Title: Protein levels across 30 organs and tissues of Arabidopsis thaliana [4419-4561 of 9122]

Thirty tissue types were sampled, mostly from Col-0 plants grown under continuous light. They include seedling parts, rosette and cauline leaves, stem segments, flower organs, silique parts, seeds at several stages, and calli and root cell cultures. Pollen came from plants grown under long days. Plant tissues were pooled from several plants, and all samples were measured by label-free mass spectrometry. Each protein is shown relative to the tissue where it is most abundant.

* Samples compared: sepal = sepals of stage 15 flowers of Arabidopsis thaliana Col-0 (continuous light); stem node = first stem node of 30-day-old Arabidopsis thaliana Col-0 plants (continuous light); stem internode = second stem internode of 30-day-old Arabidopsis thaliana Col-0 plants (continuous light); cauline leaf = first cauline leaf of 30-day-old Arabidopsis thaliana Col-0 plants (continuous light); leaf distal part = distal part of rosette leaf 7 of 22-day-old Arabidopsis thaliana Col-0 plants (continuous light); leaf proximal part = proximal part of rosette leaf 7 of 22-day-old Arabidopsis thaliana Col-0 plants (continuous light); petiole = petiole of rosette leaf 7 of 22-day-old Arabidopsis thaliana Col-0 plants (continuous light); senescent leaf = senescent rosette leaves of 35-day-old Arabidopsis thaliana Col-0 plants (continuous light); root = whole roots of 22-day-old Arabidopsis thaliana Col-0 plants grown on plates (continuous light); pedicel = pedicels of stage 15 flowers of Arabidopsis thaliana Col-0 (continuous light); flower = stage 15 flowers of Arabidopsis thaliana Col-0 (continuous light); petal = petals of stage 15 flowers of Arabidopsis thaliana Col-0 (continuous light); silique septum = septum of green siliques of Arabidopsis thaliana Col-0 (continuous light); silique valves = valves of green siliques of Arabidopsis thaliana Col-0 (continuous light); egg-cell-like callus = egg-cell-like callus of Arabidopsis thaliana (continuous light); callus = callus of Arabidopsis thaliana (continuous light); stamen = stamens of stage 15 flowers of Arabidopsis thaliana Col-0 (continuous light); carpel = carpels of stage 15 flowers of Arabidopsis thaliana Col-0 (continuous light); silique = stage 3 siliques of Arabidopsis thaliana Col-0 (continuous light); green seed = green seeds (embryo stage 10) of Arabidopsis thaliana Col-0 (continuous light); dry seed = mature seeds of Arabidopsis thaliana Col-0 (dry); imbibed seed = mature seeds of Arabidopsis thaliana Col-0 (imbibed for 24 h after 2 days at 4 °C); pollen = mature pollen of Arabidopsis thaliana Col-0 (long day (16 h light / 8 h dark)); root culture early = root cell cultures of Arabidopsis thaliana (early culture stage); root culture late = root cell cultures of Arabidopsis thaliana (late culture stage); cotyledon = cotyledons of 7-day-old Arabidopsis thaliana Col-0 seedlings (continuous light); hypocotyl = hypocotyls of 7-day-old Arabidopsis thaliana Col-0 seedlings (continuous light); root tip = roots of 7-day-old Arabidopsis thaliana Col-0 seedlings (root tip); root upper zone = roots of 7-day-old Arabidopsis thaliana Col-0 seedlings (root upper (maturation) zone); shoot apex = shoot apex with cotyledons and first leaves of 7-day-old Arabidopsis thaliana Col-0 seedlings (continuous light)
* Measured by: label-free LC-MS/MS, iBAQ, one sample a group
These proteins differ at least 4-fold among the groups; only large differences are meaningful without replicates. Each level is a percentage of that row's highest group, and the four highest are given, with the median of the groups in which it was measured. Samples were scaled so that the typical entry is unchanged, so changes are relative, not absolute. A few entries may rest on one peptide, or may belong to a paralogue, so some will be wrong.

* At5g25640 (Peptidase S54 rhomboid domain-containing protein) | pollen (100), flower (4), root upper zone (2), petal (2), median of 11 (2)
* At2g35790 ((thale cress) hypothetical protein) | root culture early (100), root culture late (85), callus (62), egg-cell-like callus (45), median of 30 (20)
* At1g28600 (GDSL esterase/lipase At1g28600) | silique valves (100), senescent leaf (72), silique septum (56), leaf distal part (51), median of 29 (5)
* At2g04900 (Transmembrane protein 256 homolog) | dry seed (100), senescent leaf (78), green seed (60), imbibed seed (54), median of 30 (14)
* ND1 (NADH-ubiquinone oxidoreductase chain 1) | stamen (100), root upper zone (97), silique septum (82), root culture early (78), median of 30 (43)
* At5g01390 (J domain-containing protein) | imbibed seed (100), dry seed (72), root culture early (62), green seed (53), median of 30 (19)
* CYP86B1 (Cytochrome P450 86B1) | green seed (100), imbibed seed (6), egg-cell-like callus (3), root (3), median of 29 (<1)
* FTIP4 (FT-interacting protein 4) | silique valves (100), silique septum (98), stem internode (70), root culture late (66), median of 30 (48)
* At4g33760 (Aspartate--tRNA ligase, chloroplastic/mitochondrial) | cotyledon (100), cauline leaf (94), shoot apex (85), leaf distal part (85), median of 30 (17)
* WPP1 (WPP domain-containing protein 1) | pollen (100), stem node (20), root culture early (18), carpel (16), median of 29 (6)
* AT5G42000 | pollen (100), root culture early (46), callus (28), shoot apex (22), median of 29 (13)
* At2g22180 (Hydroxyproline-rich glycoprotein family protein) | pollen (100), stamen (8), petal (2), flower (2), median of 11 (<1)
* APL2 (Glucose-1-phosphate adenylyltransferase large subunit 2, chloroplastic) | pollen (100), stem node (56), root culture late (49), carpel (48), median of 30 (25)
* BSL1 (Serine/threonine-protein phosphatase BSL1) | leaf proximal part (100), silique septum (61), leaf distal part (58), cotyledon (53), median of 30 (34)
* At3g07568 ((thale cress) hypothetical protein) | pollen (100), root culture late (60), root culture early (57), senescent leaf (50), median of 30 (22)
* At3g18580 ((thale cress) hypothetical protein) | egg-cell-like callus (100), root culture early (69), callus (62), carpel (53), median of 30 (23)
* LSM8 (Sm-like protein LSM8) | egg-cell-like callus (100), root culture early (81), root culture late (54), root tip (47), median of 30 (26)
* CHMP1A (ESCRT-related protein CHMP1A) | pollen (100), imbibed seed (11), cauline leaf (11), dry seed (10), median of 29 (5)
* At5g45310 (AT5g45310/K9E15_9) | imbibed seed (100), dry seed (82), leaf distal part (6), leaf proximal part (5), median of 30 (<1)
* PER35 (Peroxidase 35) | root tip (100), root upper zone (90), root (75), hypocotyl (35), median of 24 (<1)
* WHY2 (Single-stranded DNA-binding protein WHY2, mitochondrial) | root culture early (100), egg-cell-like callus (89), callus (68), root culture late (51), median of 30 (17)
* SNX2A (Sorting nexin 2A) | imbibed seed (100), dry seed (85), green seed (71), petal (64), median of 30 (24)
* AT1G48860 | cotyledon (100), root upper zone (77), shoot apex (77), stem internode (66), median of 30 (39)
* RPA2A (Replication protein A 32 kDa subunit A) | egg-cell-like callus (100), root culture early (89), carpel (79), callus (68), median of 30 (31)
* FTSHI2 (Probable inactive ATP-dependent zinc metalloprotease FTSHI 2, chloroplastic) | dry seed (100), cotyledon (49), shoot apex (43), leaf distal part (34), median of 30 (10)
* YAB2 (Putative axial regulator YABBY 2) | petal (100), senescent leaf (3), stem node (2), sepal (2), median of 16 (<1)
* LSMT-L ([Fructose-bisphosphate aldolase]-lysine N-methyltransferase, chloroplastic) | cotyledon (100), cauline leaf (90), leaf proximal part (80), shoot apex (75), median of 30 (13)
* CCS (Copper chaperone for superoxide dismutase, chloroplastic/cytosolic) | petiole (100), stem internode (74), leaf distal part (61), cotyledon (52), median of 30 (27)
* RGLG2 (E3 ubiquitin-protein ligase RGLG2) | dry seed (100), imbibed seed (73), green seed (36), pollen (27), median of 30 (9)
* AL4 (PHD finger protein ALFIN-LIKE 4) | imbibed seed (100), egg-cell-like callus (89), dry seed (86), carpel (85), median of 30 (38)
* SGT1A (Protein SGT1 homolog A) | egg-cell-like callus (100), leaf proximal part (58), leaf distal part (52), cauline leaf (44), median of 30 (15)
* ALY3 (THO complex subunit 4C) | root culture early (100), pollen (82), root culture late (81), root tip (80), median of 30 (39)
* At2g46000 (At2g46000) | pollen (100), silique septum (29), stamen (29), petal (11), median of 30 (5)
* TIM23-2 (Mitochondrial import inner membrane translocase subunit TIM23-2) | root culture early (100), root upper zone (96), root tip (95), root (76), median of 30 (39)
* MTK (Methylthioribose kinase) | shoot apex (100), egg-cell-like callus (94), root culture late (91), callus (87), median of 30 (48)
* At2g19790 (AP-4 complex subunit sigma) | imbibed seed (100), pollen (35), leaf distal part (17), pedicel (16), median of 30 (10)
* PRMT3 (Probable protein arginine N-methyltransferase 3) | root culture early (100), root culture late (26), root tip (25), egg-cell-like callus (25), median of 30 (5)
* FKBP18 (Peptidyl-prolyl cis-trans isomerase FKBP18, chloroplastic) | cauline leaf (100), leaf proximal part (84), cotyledon (82), leaf distal part (75), median of 28 (14)
* PME45 (Putative pectinesterase/pectinesterase inhibitor 45) | pollen (100), stamen (11), flower (2), cotyledon (1), median of 28 (<1)
* P4H10 (Probable prolyl 4-hydroxylase 10) | pollen (100), green seed (57), stem internode (47), imbibed seed (47), median of 30 (30)
* At2g39710 (Uncharacterized protein At2g39710) | silique septum (100), silique valves (15), senescent leaf (12), cauline leaf (8), median of 27 (1)
* PCR2 (Protein PLANT CADMIUM RESISTANCE 2) | root upper zone (100), root (54), root tip (29), callus (26), median of 25 (<1)
* SAT3 (Serine acetyltransferase 3, mitochondrial) | hypocotyl (100), silique septum (66), egg-cell-like callus (56), petiole (54), median of 30 (16)
* DWF5 (7-dehydrocholesterol reductase) | imbibed seed (100), pollen (95), green seed (93), root upper zone (91), median of 30 (54)
* At5g16040 (At5g16040) | root culture early (100), root culture late (59), callus (52), root upper zone (36), median of 30 (21)
* SYP72 (Syntaxin-72) | pollen (100), stamen (13), pedicel (9), petal (2), median of 20 (<1)
* At2g46100 ((thale cress) hypothetical protein) | cauline leaf (100), cotyledon (71), silique valves (60), leaf proximal part (54), median of 30 (5)
* IMPA3 (Importin subunit alpha-3) | root culture early (100), carpel (58), silique (48), root tip (42), median of 30 (20)
* PAP24 (Probable inactive purple acid phosphatase 24) | pollen (100), stamen (15), egg-cell-like callus (9), petal (3), median of 24 (<1)
* EMB2768 (Tyrosine--tRNA ligase, chloroplastic/mitochondrial) | cotyledon (100), cauline leaf (76), shoot apex (71), leaf proximal part (65), median of 30 (23)
* At2g03270 (DNA helicase) | root culture early (100), root culture late (37), egg-cell-like callus (26), pollen (19), median of 30 (8)
* LOX5 (Linoleate 9S-lipoxygenase 5) | green seed (100), imbibed seed (83), dry seed (60), silique septum (7), median of 30 (1)
* TMN4 (Transmembrane 9 superfamily member 4) | pollen (100), stem internode (30), stamen (28), root culture late (25), median of 30 (15)
* ORP3B (Oxysterol-binding protein-related protein 3B) | root tip (100), pollen (88), root upper zone (62), root (45), median of 30 (21)
* HSP17.6A (17.6 kDa class I heat shock protein 1) | imbibed seed (100), dry seed (95), root culture late (2), root culture early (2), median of 11 (<1)
* LPAT2 (1-acyl-sn-glycerol-3-phosphate acyltransferase 2) | pollen (100), root culture early (73), green seed (63), stamen (61), median of 30 (35)
* FIS1A (Mitochondrial fission 1 protein A) | senescent leaf (100), pollen (82), root culture early (74), callus (66), median of 30 (24)
* At1g78915 (At1g78915) | cotyledon (100), shoot apex (68), leaf distal part (68), petiole (50), median of 30 (8)
* At5g02570 (Histone H2B.9) | root culture early (100), root culture late (78), petal (55), silique valves (51), median of 30 (27)
* LSM4 (Sm-like protein LSM4) | pollen (100), egg-cell-like callus (81), silique (71), carpel (70), median of 30 (31)
* At5g22480 (Zinc finger ZPR1-type domain-containing protein) | root culture early (100), pollen (70), egg-cell-like callus (37), root tip (33), median of 30 (13)
* At3g19990 (Uncharacterized protein At3g19990) | dry seed (100), callus (80), imbibed seed (79), senescent leaf (58), median of 30 (28)
* MNS2 (Mannosyl-oligosaccharide 1,2-alpha-mannosidase MNS2) | pollen (100), silique septum (39), stamen (27), senescent leaf (26), median of 30 (14)
* At2g35830 (AT2G35830 protein) | cotyledon (100), leaf distal part (67), leaf proximal part (66), petiole (56), median of 30 (13)
* At4g29590 (S-adenosyl-L-methionine-dependent methyltransferases superfamily protein) | leaf proximal part (100), cauline leaf (84), cotyledon (83), silique valves (74), median of 30 (27)
* AZI1 (pEARLI1-like lipid transfer protein 1) | root upper zone (100), cotyledon (38), hypocotyl (22), shoot apex (15), median of 7 (15)
* ALAAT2 (Alanine aminotransferase 2, mitochondrial) | root culture early (100), root culture late (91), egg-cell-like callus (74), callus (67), median of 30 (19)
* At1g05270 ((thale cress) hypothetical protein) | pollen (100), stamen (38), leaf proximal part (36), silique septum (34), median of 30 (22)
* BGLU24 (Beta-glucosidase 24) | callus (100), hypocotyl (4), pollen (2), imbibed seed (2), median of 28 (<1)
* CYP81D1 (Cytochrome P450 81D1) | senescent leaf (100), silique valves (64), silique septum (42), cauline leaf (41), median of 30 (13)
* At1g64390 (Endoglucanase 6) | pedicel (100), petal (48), root upper zone (46), hypocotyl (37), median of 30 (15)
* DTX41 (Protein DETOXIFICATION 41) | imbibed seed (100), dry seed (32), green seed (30), silique (5), median of 26 (<1)
* At1g77550 (At1g77550) | egg-cell-like callus (100), callus (49), pollen (38), root tip (35), median of 30 (16)
* AIG2C (Protein AIG2 C) | pollen (100), root tip (70), root (62), root upper zone (54), median of 30 (25)
* ECA4 (Calcium-transporting ATPase 4, endoplasmic reticulum-type) | pollen (100), root tip (40), stamen (35), root upper zone (34), median of 30 (14)
* AAPT2 (Choline/ethanolaminephosphotransferase 2) | root culture early (100), root tip (90), silique valves (77), pollen (75), median of 30 (43)
* XYN1 (Endo-1,4-beta-xylanase 1) | silique septum (100), root culture late (73), stem internode (56), stem node (41), median of 30 (4)
* At5g52780 (Uncharacterized protein PAM68-like) | cotyledon (100), leaf proximal part (62), shoot apex (41), leaf distal part (39), median of 23 (3)
* BCAT2 (Branched-chain-amino-acid aminotransferase 2, chloroplastic) | pollen (100), stem node (39), senescent leaf (33), stem internode (28), median of 28 (2)
* ACBP1 (Acyl-CoA-binding domain-containing protein 1) | dry seed (100), imbibed seed (63), root culture late (40), root culture early (39), median of 30 (19)
* At5g08460 (GDSL esterase/lipase At5g08460) | imbibed seed (100), dry seed (93), green seed (66), root tip (1), median of 18 (<1)
* At5g09620 (Octicosapeptide/Phox/Bem1p family protein) | egg-cell-like callus (100), green seed (81), stem node (68), senescent leaf (52), median of 30 (28)
* RH51 (DEAD-box ATP-dependent RNA helicase 51) | root culture early (100), root culture late (71), root tip (37), egg-cell-like callus (30), median of 30 (5)
* At1g35190 (Fe2OG dioxygenase domain-containing protein) | dry seed (100), pollen (91), imbibed seed (88), petal (84), median of 30 (7)
* At4g18465 (Probable pre-mRNA-splicing factor ATP-dependent RNA helicase DEAH9) | pollen (100), stamen (41), root (39), leaf proximal part (31), median of 30 (17)
* NPSN13 (Novel plant SNARE 13) | dry seed (100), stem internode (75), stem node (60), silique septum (56), median of 30 (21)
* At5g37475 (Eukaryotic translation initiation factor 3 subunit J) | pollen (100), dry seed (94), petiole (49), silique (48), median of 30 (33)
* CSN1 (COP9 signalosome complex subunit 1) | pollen (100), root culture late (82), dry seed (67), root culture early (59), median of 30 (32)
* TMN6 (Transmembrane 9 superfamily member 6) | pollen (100), green seed (32), root culture early (29), stamen (28), median of 30 (9)
* At5g56420 (F-box/FBD/LRR-repeat protein At5g56420) | leaf distal part (100), cauline leaf (71), leaf proximal part (56), petiole (55), median of 29 (2)
* At2g40600 (Appr-1-p processing enzyme family protein) | cauline leaf (100), senescent leaf (94), leaf proximal part (84), leaf distal part (80), median of 30 (39)
* CuAOzeta (Amine oxidase [copper-containing] zeta, peroxisomal) | root upper zone (100), silique valves (94), silique septum (89), root tip (84), median of 30 (37)
* At1g36050 (Uncharacterized protein At1g36050) | pollen (100), root culture early (56), root upper zone (53), green seed (52), median of 30 (20)
* GC6 (Golgin candidate 6) | pollen (100), imbibed seed (54), dry seed (52), stamen (35), median of 30 (24)
* CKA4 (Casein kinase II subunit alpha-4, chloroplastic) | pollen (100), shoot apex (88), cotyledon (74), leaf distal part (69), median of 30 (51)
* FSD2 (Superoxide dismutase [Fe] 2, chloroplastic) | shoot apex (100), cotyledon (94), sepal (75), cauline leaf (75), median of 30 (35)
* At2g41040 (Uncharacterized methyltransferase At2g41040, chloroplastic) | silique septum (100), senescent leaf (90), silique valves (77), cauline leaf (58), median of 30 (19)
* BHLH80 (Transcription factor bHLH80) | leaf proximal part (100), cauline leaf (74), shoot apex (59), petiole (57), median of 30 (8)
* GAE6 (UDP-glucuronate 4-epimerase 6) | pollen (100), petiole (79), pedicel (75), petal (66), median of 30 (34)
* HXK2 (Hexokinase-2) | senescent leaf (100), silique valves (93), sepal (92), pollen (87), median of 30 (43)
* HSA32 (Protein HEAT-STRESS-ASSOCIATED 32) | dry seed (100), imbibed seed (66), cotyledon (4), leaf distal part (3), median of 26 (<1)
* At1g13730 (At1g13730) | root culture early (100), root tip (67), root upper zone (46), root (39), median of 30 (13)
* NOL (Chlorophyll(ide) b reductase NOL, chloroplastic) | senescent leaf (100), cauline leaf (80), cotyledon (76), sepal (71), median of 30 (15)
* At3g63000 (NPL4-like protein 1) | egg-cell-like callus (100), imbibed seed (37), senescent leaf (37), root culture late (33), median of 30 (19)
* ECI3 (Enoyl-CoA delta isomerase 3) | cotyledon (100), shoot apex (84), silique (68), callus (63), median of 30 (26)
* At1g16640 (B3 domain-containing protein At1g16640) | dry seed (100), imbibed seed (85), green seed (19), root culture early (<1), median of 5 (19)
* At4g01410 (At4g01410) | dry seed (100), imbibed seed (89), silique septum (28), stamen (27), median of 29 (10)
* HDA2 (Histone deacetylase 2) | dry seed (100), imbibed seed (55), cauline leaf (17), root upper zone (14), median of 30 (6)
* SR30 (Serine/arginine-rich splicing factor SR30) | imbibed seed (100), root culture early (51), dry seed (41), silique septum (33), median of 30 (13)
* At4g38370 (Phosphoglycerate mutase family protein) | dry seed (100), egg-cell-like callus (55), imbibed seed (53), root culture late (42), median of 30 (10)
* AT5G43770 | dry seed (100), imbibed seed (42), green seed (5), silique septum (<1), median of 15 (<1)
* PEX11C (Peroxisomal membrane protein 11C) | imbibed seed (100), dry seed (70), senescent leaf (54), root culture late (52), median of 30 (23)
* CML21 (Probable calcium-binding protein CML21) | pollen (100), pedicel (22), stamen (12), cauline leaf (9), median of 25 (2)
* ROPGEF12 (Rop guanine nucleotide exchange factor 12) | pollen (100), stamen (11), petal (4), flower (2), median of 29 (<1)
* CML20 (Probable calcium-binding protein CML20) | dry seed (100), pedicel (71), cotyledon (66), pollen (63), median of 30 (37)
* At1g69250 (Uncharacterized protein) | pollen (100), root culture early (74), root (46), root upper zone (38), median of 30 (25)
* PEN6 (Seco-amyrin synthase) | imbibed seed (100), green seed (85), dry seed (59), callus (2), median of 29 (<1)
* BS (Alpha-barbatene synthase) | carpel (100), flower (65), silique (36), sepal (11), median of 28 (<1)
* At3g09800 (Coatomer subunit zeta-2) | pollen (100), petiole (28), imbibed seed (23), stamen (18), median of 29 (7)
* At3g51010 ((thale cress) hypothetical protein) | leaf distal part (100), carpel (22), silique (19), green seed (17), median of 29 (6)
* Z-ISO (15-cis-zeta-carotene isomerase, chloroplastic) | cauline leaf (100), cotyledon (68), shoot apex (61), leaf distal part (41), median of 29 (10)
* PCAP2 (Plasma membrane-associated cation-binding protein 2) | root tip (100), pollen (85), root (64), root upper zone (51), median of 27 (6)
* AAP3 (Amino acid permease 3) | leaf proximal part (100), cotyledon (75), leaf distal part (57), hypocotyl (44), median of 24 (7)
* UGT73B3 (UDP-glycosyltransferase 73B3) | root upper zone (100), callus (55), root (50), root tip (49), median of 28 (2)
* At4g36210 (Transmembrane/coiled-coil protein (DUF726)) | imbibed seed (100), dry seed (87), senescent leaf (35), cauline leaf (26), median of 30 (12)
* At5g39090 (Uncharacterized protein) | silique septum (100), silique valves (78), stem node (23), stem internode (14), median of 28 (2)
* At5g18250 (Transmembrane protein) | sepal (100), root culture early (20), pedicel (18), callus (12), median of 28 (5)
* At2g27290 (At2g27290) | cotyledon (100), cauline leaf (95), leaf proximal part (69), leaf distal part (66), median of 28 (14)
* AT2G04280 | green seed (100), dry seed (63), imbibed seed (62), petiole (58), median of 30 (34)
* AT5G19290 | root culture early (100), carpel (89), green seed (88), shoot apex (85), median of 30 (40)
* UKL5 (Uridine kinase-like protein 5) | pollen (100), stamen (33), flower (5), petal (3), median of 27 (<1)
* SRK2G (Serine/threonine-protein kinase SRK2G) | dry seed (100), senescent leaf (60), pollen (57), cotyledon (48), median of 30 (30)
* PEX19-1 (Peroxisome biogenesis protein 19-1) | dry seed (100), pollen (39), imbibed seed (32), silique (14), median of 30 (5)
* PGPS2 (CDP-diacylglycerol--glycerol-3-phosphate 3-phosphatidyltransferase 2) | cotyledon (100), stem internode (84), shoot apex (41), egg-cell-like callus (9), median of 28 (<1)
* VHA-a2 (V-type proton ATPase subunit a2) | silique valves (100), senescent leaf (83), stamen (82), pollen (79), median of 30 (37)
* CSN7 (COP9 signalosome complex subunit 7) | egg-cell-like callus (100), pollen (98), root culture late (77), silique (66), median of 30 (31)
* RH52 (DEAD-box ATP-dependent RNA helicase 52) | pollen (100), imbibed seed (50), root culture early (37), callus (37), median of 30 (17)
* FOX2 (Berberine bridge enzyme-like 4) | senescent leaf (100), root upper zone (34), root (13), silique septum (4), median of 23 (<1)
* At1g32410 (Vacuolar protein sorting-associated protein 55 homolog) | silique septum (100), stem internode (37), imbibed seed (37), petal (36), median of 29 (13)
* At2g20440 (Ypt/Rab-GAP domain of gyp1p superfamily protein) | pollen (100), stamen (9), silique septum (3), petal (2), median of 27 (<1)
* At2g26730 (Probable inactive receptor kinase At2g26730) | silique septum (100), stem internode (85), stem node (81), silique valves (76), median of 30 (35)
* At2g39420 (Putative phospholipase) | senescent leaf (100), pollen (67), root tip (49), silique valves (41), median of 30 (19)
* RBOHH (Putative respiratory burst oxidase homolog protein H) | pollen (100), stamen (14), flower (2), root culture early (<1), median of 26 (<1)